**Lipid levels across MMD and MBOAT7 genetic variants of human OVCAR-8 ovarian carcinoma cells**

MMD is a Golgi-resident membrane scaffold protein that binds ACSL4, which activates arachidonic acid to its CoA ester, and MBOAT7, which transfers that arachidonoyl group onto lysophosphatidylinositol. OVCAR-8 ovarian carcinoma cells were compared across seven variants: a non-targeting control, an MMD knockout clone with empty vector or with MMD re-expressed, and bulk populations with either empty vector or MMD overexpression combined with a non-targeting or an MBOAT7-targeting guide RNA. Whole-cell lipids were measured by reverse-phase LC-MS in positive mode. Species are named by total acyl carbons and double bonds.

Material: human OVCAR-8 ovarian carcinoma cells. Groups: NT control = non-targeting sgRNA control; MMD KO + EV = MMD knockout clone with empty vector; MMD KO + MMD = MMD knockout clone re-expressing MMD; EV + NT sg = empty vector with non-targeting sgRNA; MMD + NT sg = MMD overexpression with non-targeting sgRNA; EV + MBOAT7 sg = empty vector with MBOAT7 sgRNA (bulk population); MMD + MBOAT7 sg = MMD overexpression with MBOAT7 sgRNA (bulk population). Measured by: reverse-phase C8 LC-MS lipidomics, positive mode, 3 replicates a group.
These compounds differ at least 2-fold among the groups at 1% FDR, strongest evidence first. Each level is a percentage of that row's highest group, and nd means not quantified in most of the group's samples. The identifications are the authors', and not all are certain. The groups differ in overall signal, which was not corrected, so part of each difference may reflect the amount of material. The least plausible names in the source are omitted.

metabolite,NT control,MMD KO + EV,MMD KO + MMD,EV + NT sg,MMD + NT sg,EV + MBOAT7 sg,MMD + MBOAT7 sg
CE 22:4,49,67,13,45,18,100,94
DG 38:4,40,13,83,52,100,24,37
CE 22:5,47,44,19,53,27,100,85
TG 48:4,46,77,8,45,10,100,34
TG 56:1,66,17,38,76,49,100,67
PE 36:4,57,34,30,62,52,100,98
CE 20:5,54,69,29,66,36,100,75
CE 20:4,54,80,30,61,39,100,84
DG 32:1,22,42,45,44,57,91,100
PI 38:4,61,22,100,72,80,34,39
CE 14:0,29,42,33,48,33,81,100
PC 34:0,88,65,33,99,75,100,80
CE 22:6,50,45,34,72,47,100,92
CE 20:3,51,62,37,59,36,100,97
TG 56:9,85,100,29,83,32,84,28
PE 38:6,61,36,45,76,66,100,91
DG 36:4,42,89,25,60,46,100,81
CE 18:0,37,47,39,56,42,84,100
Cer 18:1;O2/16:0,72,35,49,69,58,75,100
PC 36:0,77,53,37,91,73,100,96
TG 56:2,86,37,61,89,77,100,79
TG 58:10,93,100,32,86,39,94,39
Cer 18:1;O2/22:0,67,33,49,75,64,78,100
TG 50:4,74,84,42,71,37,100,57
PE 38:4,94,39,66,93,100,84,74
TG 55:2,88,35,55,98,75,100,64
TG 52:5,85,100,43,78,41,96,53
Cer 18:1;O2/24:0,75,41,65,82,74,92,100
DG 30:0,43,49,72,56,60,100,99
TG 58:9,100,94,53,98,58,85,42
PC 38:4,87,43,65,92,100,88,71
TG 60:12,82,55,38,100,66,96,40
DG 32:0,45,47,63,56,58,100,95
TG 54:8,85,100,44,84,32,83,38
TG 50:6,59,41,45,75,46,100,37
TG 54:5,87,100,50,81,50,90,54
PC 38:2,51,48,100,62,63,61,67
TG 58:6,100,95,43,93,52,96,54
TG 58:7,100,75,54,90,64,87,50
DG 32:2,43,86,88,61,53,93,100

PI 38:4, which is typically the 18:0/20:4 arachidonoyl species, is highest in the knockout with MMD restored and lowest in the MMD knockout and in both MBOAT7-edited populations. DG 38:4 peaks in MMD-overexpressing cells. Polyunsaturated cholesteryl esters such as CE 22:4 move the opposite way, lowest where MMD is present in excess and highest after MBOAT7 editing. The MMD knockout is a single-cell clone, whereas the other edited lines are bulk populations.